Negative-ion lipid profile of untreated human HepG2 hepatoma cells

Untreated HepG2 cells, a human liver cancer line widely used as a hepatocyte model, were grown in medium with dialyzed serum and their lipids extracted for liquid chromatography–tandem mass spectrometry. This profile comes from negative-ion mode, which favours anionic phospholipids such as phosphatidylserine, phosphatidylinositol, phosphatidic acid and cardiolipin. These cells served as the untreated reference for a study of palmitate-induced lipotoxicity and selective insulin resistance.

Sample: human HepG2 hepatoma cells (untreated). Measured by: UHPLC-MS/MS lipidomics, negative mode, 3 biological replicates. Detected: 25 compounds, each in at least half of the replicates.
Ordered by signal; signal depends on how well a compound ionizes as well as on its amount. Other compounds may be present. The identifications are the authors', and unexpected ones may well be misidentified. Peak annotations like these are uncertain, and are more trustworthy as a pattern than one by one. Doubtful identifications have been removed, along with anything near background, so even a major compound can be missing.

rank,molecule
1,PS 16:0_16:1
2,PS 16:1_18:0
3,PE 18:1_20:3
4,PS 18:0_20:3
5,PS 18:0_20:4
6,CL 16:1_16:1_18:1_18:1
7,PS 18:0_18:1
8,PI 18:0_18:2
9,PI 16:0_18:2
10,CL 16:0_16:0_18:1_18:1
11,PS 38:5
12,PS 16:0_18:2
13,CL 16:1_18:1_18:1_18:2
14,PS 36:2
15,PG 18:1_18:1
16,PS 38:6
17,PS 38:4
18,PI 18:0_18:1
19,PS 18:0_22:5
20,PI 32:1
21,CL 16:0_18:1_18:1_18:1
22,PI 18:0_22:4
23,PI 18:0_22:5
24,PA 16:0_16:1
25,PA 16:0_16:0

Phosphatidylserine species, mostly pairing 18:0 or 16:0 with a mono- or polyunsaturated chain, make up much of the list, alongside mitochondrial cardiolipins built mainly from 16:0, 16:1 and 18:1 chains. Ionization efficiency differs between lipid classes, so intensities are best compared within a class rather than between classes.